== PC O-40:2 ==

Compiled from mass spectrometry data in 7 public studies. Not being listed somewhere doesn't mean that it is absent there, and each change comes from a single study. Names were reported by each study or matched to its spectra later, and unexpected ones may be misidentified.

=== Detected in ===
  breast milk (Homo sapiens)	1 study
  blood plasma (Homo sapiens)	1 study
  blood serum (Homo sapiens)	1 study
  monocyte-derived macrophages (Homo sapiens with Mycobacterium tuberculosis)	1 study
  blood plasma (Macaca fascicularis with Plasmodium knowlesi)	1 study
  bone marrow plasma (Macaca fascicularis with Plasmodium knowlesi)	1 study
  blood plasma (Macaca mulatta with Plasmodium knowlesi)	1 study
  blood plasma (Rattus norvegicus)	1 study

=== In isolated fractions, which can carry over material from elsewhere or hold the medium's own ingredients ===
  bone marrow, blood plasma (Macaca mulatta with Plasmodium knowlesi)	1 study